Phosphatidylcholines, lysophosphatidylcholines and acylcarnitines in bone marrow aspirate plasma of rhesus macaques at the first time point of a Plasmodium knowlesi infection study

Rhesus macaques were inoculated intravenously with Plasmodium knowlesi sporozoites. Bone marrow was aspirated from the iliac crest under anaesthesia at set time points, and the plasma was separated by centrifugation. Lipids and carnitines were quantified with a targeted kit that uses flow-injection tandem mass spectrometry and reports sum compositions.

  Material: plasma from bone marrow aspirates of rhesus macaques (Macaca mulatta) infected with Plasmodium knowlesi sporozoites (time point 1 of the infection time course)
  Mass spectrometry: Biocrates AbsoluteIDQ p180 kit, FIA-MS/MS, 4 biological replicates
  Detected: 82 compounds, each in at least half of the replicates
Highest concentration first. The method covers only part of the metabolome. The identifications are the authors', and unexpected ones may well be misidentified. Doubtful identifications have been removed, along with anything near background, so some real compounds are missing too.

  PC 34:2
  PC 36:2
  PC 34:1
  PC 36:4
  PC 36:3
  PC 38:4
  PC 38:6
  LPC 16:0
  Carnitine
  PC 40:6
  PC 38:5
  PC 38:3
  PC 36:1
  LPC 18:2
  PC O-38:5
  PC O-36:2
  CAR 2:0
  PC O-38:4
  LPC 18:1
  PC O-36:5
  PC O-36:4
  PC 40:5
  PC 32:0
  PC 34:3
  PC O-38:6
  PC 36:5
  PC O-34:2
  PC O-40:6
  PC O-36:3
  PC 38:0
  PC O-34:1
  PC 36:0
  PC O-34:3
  PC O-40:5
  PC O-36:1
  PC 32:1
  PC 40:4
  PC O-38:2
  PC O-38:3
  LPC 20:4
  PC O-40:4
  PC 32:2
  PC O-32:1
  PC O-38:0
  PC 30:0
  LPC 17:0
  PC O-42:5
  PC 38:1
  LPC 16:1
  LPC 20:3
  PC O-36:0
  PC O-34:0
  PC O-40:1
  PC O-38:1
  LPC 26:0
  PC 42:5
  PC O-40:3
  CAR 3:0
  PC 36:6
  PC 34:4
  LPC 24:0
  PC 40:1
  PC O-40:2
  PC O-32:2
  PC 42:6
  PC 40:3
  PC 40:2
  PC O-44:6
  PC O-42:4
  PC 42:2
  PC O-30:1
  PC 32:3
  PC O-30:0
  PC O-44:5
  PC 42:4
  CAR 5:0
  PC O-44:4
  PC 30:2
  CAR 16:0
  CAR 3:0;O2 or CAR 4:0;O
  CAR 18:2
  CAR 14:1

The ranking closely resembles circulating plasma. PC 34:2 and PC 36:2 lead, and LPC 16:0 and free carnitine are the leading species outside the diacyl phosphatidylcholines. This is expected, because marrow aspirates contain a large admixture of peripheral blood.